**SPH 17:1;O2**

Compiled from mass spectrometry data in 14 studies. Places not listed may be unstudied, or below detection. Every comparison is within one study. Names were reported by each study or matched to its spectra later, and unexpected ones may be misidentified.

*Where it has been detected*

- whole organism (Caenorhabditis elegans) — 2 studies
- feces (Homo sapiens) — 2 studies
- feces (Felis catus) — 1 study
- Ramos cells (Homo sapiens) — 1 study
- skin (Homo sapiens) — 1 study
- patient-derived xenograft tumor (Homo sapiens with Mus musculus) — 1 study
- meconium (Homo sapiens) — 1 study
- MSIE cells (Mus musculus) — 1 study
- cecal contents (Mus musculus) — 1 study
- lung (Mus musculus) — 1 study
- liver (Mus musculus) — 1 study
- skeletal muscle (Mus musculus) — 1 study

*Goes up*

- dorsolateral prostate lobes of 24-week-old FVB mice; Hi-MYC vs wild type, both on high-fat diet: 3.9× (n=6)

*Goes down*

- skin biopsies from the lower leg of older human adults; acute wound edge day 1 vs unwounded skin: 1.8× (n=13)
- skin biopsies from the lower leg of older human adults; chronic venous ulcer edge vs unwounded skin: 2× (n=9)